Poplar rhizosphere soil metabolites after long-term low-rate biogas slurry versus no slurry

Biogas slurry is the nutrient-rich liquid left after anaerobic digestion of organic waste and is used as an organic fertilizer. In a poplar plantation, plots sprayed for several years with slurry at 250 m3 per hectare per year were compared with untreated plots. Rhizosphere soil from the top 20 cm was profiled by untargeted liquid chromatography–mass spectrometry.

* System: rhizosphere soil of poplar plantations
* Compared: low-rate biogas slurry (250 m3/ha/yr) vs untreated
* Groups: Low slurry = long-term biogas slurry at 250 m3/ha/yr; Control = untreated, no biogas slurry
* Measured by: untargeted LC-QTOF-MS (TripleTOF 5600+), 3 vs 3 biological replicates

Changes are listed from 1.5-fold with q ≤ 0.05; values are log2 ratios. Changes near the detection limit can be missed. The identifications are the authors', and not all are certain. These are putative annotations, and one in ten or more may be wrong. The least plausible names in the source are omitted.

Of 42 compounds compared, 7 were higher and 2 lower in “Low slurry” than in “Control”.

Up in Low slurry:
Deoxyuridine: +1.3, 3/3 agree, q=0.001; Deoxyguanosine: +1.1, 3/3 agree, q=0.002; Hypoxanthine: +1.1, 3/3 agree, q=0.002; PG 16:0_18:1: +0.8, 3/3 agree, q=0.005; Isoleucine: +0.8, 3/3 agree, q=0.001; Deoxycytidine: +0.7, 3/3 agree, q=0.03; Phenylalanine: +0.6, 3/3 agree, q=0.001.

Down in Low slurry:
Lauric acid: -1.3, 3/3 agree, q=0.0007; Sucrose: -1.0, 3/3 agree, q=0.003.

Most of the compounds that rise are deoxynucleosides (deoxyuridine, deoxyguanosine, deoxycytidine) and the purine base hypoxanthine, together with two amino acids and a phosphatidylglycerol. Lauric acid and sucrose fall. These signals can come from roots, from microbes or from the slurry itself, so this comparison cannot tell their sources apart.